Sterol lipids in the olfactory bulb of 6-week-old female C57BL/6J mice

Olfactory bulbs, the forebrain structures that receive input from the nasal sensory neurons, were collected from young adult female mice. Total sterols were extracted, hydrolyzed, converted to picolinyl esters and measured by LC-ion mobility-MS/MS using a four-dimensional sterol library.

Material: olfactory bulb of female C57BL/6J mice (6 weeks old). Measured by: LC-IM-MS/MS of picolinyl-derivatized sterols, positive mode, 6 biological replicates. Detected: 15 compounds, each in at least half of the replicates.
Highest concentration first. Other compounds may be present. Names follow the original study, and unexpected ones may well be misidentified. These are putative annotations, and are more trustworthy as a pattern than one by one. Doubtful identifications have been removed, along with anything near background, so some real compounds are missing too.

  Cholesterol
  Desmosterol
  Zymosterol
  7-Dehydrocholesterol
  Cholestanol
  Campesterol
  5,6alpha-Epoxycholesterol
  beta-Sitosterol
  7-Ketocholesterol
  Pregnenolone
  24,25-Dihydrolanosterol
  24S,25-Epoxycholesterol
  4beta-Hydroxycholesterol
  7alpha-Hydroxycholesterol
  Lanosterol

Cholesterol and the precursors desmosterol, zymosterol and 7-dehydrocholesterol make up the top of the list. The plant sterol campesterol ranks just behind cholestanol, and the oxidation products 5,6alpha-epoxycholesterol and 7-ketocholesterol, which can partly arise from autoxidation during handling, are also among the measured sterols.